== TG 60:4 ==

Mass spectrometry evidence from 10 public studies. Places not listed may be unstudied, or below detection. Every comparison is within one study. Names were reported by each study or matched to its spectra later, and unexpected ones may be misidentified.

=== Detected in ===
- whole body (Anopheles coluzzii with Plasmodium falciparum); 1 study
- seed (Chenopodium album); 1 study
- seed (Chenopodium formosanum); 1 study
- seed (Chenopodium quinoa); 1 study
- kidney marrow (Danio rerio); 1 study
- breast milk (Homo sapiens); 1 study
- esophageal squamous cell carcinoma cells (Homo sapiens); 1 study
- blood serum (Homo sapiens); 1 study
- monocyte-derived macrophages (Homo sapiens with Mycobacterium tuberculosis); 1 study
- ovary (Mytilus edulis); 1 study
- testis (Mytilus edulis); 1 study
- leaf (Solanum lycopersicum); 1 study
- ocean water column (microbial community); 1 study